# TG 18:1_28:1

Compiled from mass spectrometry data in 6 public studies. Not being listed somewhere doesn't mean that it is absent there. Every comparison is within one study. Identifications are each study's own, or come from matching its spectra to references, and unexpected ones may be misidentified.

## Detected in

N/TERT-1 cells (Homo sapiens): 1 study
blood serum (Homo sapiens): 1 study
blood plasma (Homo sapiens): 1 study
breast cancer cell lines (Homo sapiens): 1 study
EO771 cells (Mus musculus): 1 study

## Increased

6-month convalescence vs acute COVID-19, in EDTA blood plasma of adults: 2-fold (n=117)
palmitoleic acid (5 µM, 2 days) vs DMSO, in mouse EO771 breast cancer cells: 5.3-fold (n=3)
lymphatic endothelial cell ablation (Lyve1-DTA) vs Lyve1-tdTomato control, both after tooth extraction, in upper jaw bone around the first molar extraction site of 10-week-old mice: 1.6-fold (n=6)